**Metabolite changes in Yulin black duck embryo skin from day 15 to day 21 (positive-mode LC-MS)**

Skin from female Yulin black duck embryos at embryonic day 21 was compared with skin at day 15, spanning the middle of the roughly four-week incubation. Metabolites were measured by untargeted reversed-phase LC-MS in positive ion mode.

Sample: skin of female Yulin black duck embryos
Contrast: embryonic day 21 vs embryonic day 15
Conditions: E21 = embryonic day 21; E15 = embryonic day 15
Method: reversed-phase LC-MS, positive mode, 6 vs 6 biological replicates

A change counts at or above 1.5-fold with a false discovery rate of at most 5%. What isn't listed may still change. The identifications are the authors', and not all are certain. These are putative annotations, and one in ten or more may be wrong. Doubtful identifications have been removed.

Of 103 compounds tested, 10 were higher and 6 lower in “E21” than in “E15”.

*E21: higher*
Deoxyadenosine	31x, 6/6 agree, q=0.001
Tyrosine	12x, 6/6 agree, q=0.01
CAR 4:0;OH	4.9x, 6/6 agree, q=0.02
Pro-Ile	3.5x, 6/6 agree, q=0.01
Glucose 6-phosphate	3.3x, 6/6 agree, q=0.03
gamma-Glu-Leu	2.8x, 6/6 agree, q=0.02
N-Acetylneuraminic acid	2.2x, 6/6 agree, q=0.03
3-Methylhistidine	2x, 6/6 agree, q=0.02
1-Methylhistidine	1.9x, 6/6 agree, q=0.03
Tryptophan	1.8x, 5/6 agree, q=0.03

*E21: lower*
UDP	4.8x, 6/6 agree, q=0.01
MG 18:1	2.9x, 6/6 agree, q=0.01
UDP-N-acetylglucosamine	2.8x, 6/6 agree, q=0.05
LPE 16:1	2.3x, 6/6 agree, q=0.03
LPC 14:0	2.2x, 6/6 agree, q=0.03
Biliverdin	1.6x, 6/6 agree, q=0.05

Deoxyadenosine shows the largest fold change. Tyrosine rises about 12-fold, along with glucose 6-phosphate and the methylhistidines. UDP and UDP-N-acetylglucosamine fall.